Metabolites in green branch bark of the shrub willow Salix integra (negative ion mode)

Bark was scraped from the branches of nursery-grown Salix integra, a shrub willow with green bark, frozen at once and extracted with cold aqueous methanol. The extracts were analysed by reverse-phase liquid chromatography and high-resolution mass spectrometry in negative ion mode. The study compared this bark with red and purple barks from other willow species to explore how pigments such as anthocyanins, carotenoids and chlorophyll shape bark colour.

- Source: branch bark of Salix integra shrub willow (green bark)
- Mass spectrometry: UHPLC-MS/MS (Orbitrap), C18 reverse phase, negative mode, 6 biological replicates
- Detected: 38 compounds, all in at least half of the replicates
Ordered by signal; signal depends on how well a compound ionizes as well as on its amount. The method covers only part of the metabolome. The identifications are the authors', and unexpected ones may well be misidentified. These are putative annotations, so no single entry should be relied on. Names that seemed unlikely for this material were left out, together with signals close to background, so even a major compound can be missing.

- Catechin
- Raffinose
- Procyanidin B1
- Isoquercitrin
- Citric acid
- Malic acid
- Ascorbic acid
- Rutin
- Stearic acid
- cis-Aconitic acid
- LPC 18:2
- LPG 16:0
- Fumaric acid
- Glutamine
- Inositol
- Succinic acid
- alpha-Linolenic acid
- UDP-galactose
- Glyceric acid
- LPC 16:0
- Threonic acid
- Gluconic acid
- Salicin
- Uridine
- LPI 16:0
- Abscisic acid
- GABA
- Pantothenic acid
- Serine
- UDP-N-acetylglucosamine
- 12,13-DiHOME
- 3-Phosphoglyceric acid
- 13-HOTrE
- PG 16:0_18:1
- LPG 18:3
- Gallic acid
- LPC 18:1
- Azelaic acid

Catechin leads the list, followed by the oligosaccharide raffinose and the flavan-3-ol procyanidin B1, then the flavonol glycosides isoquercitrin and rutin. Citric, malic, aconitic and fumaric acids are also prominent. Salicin, the phenolic glycoside typical of willows, is detected.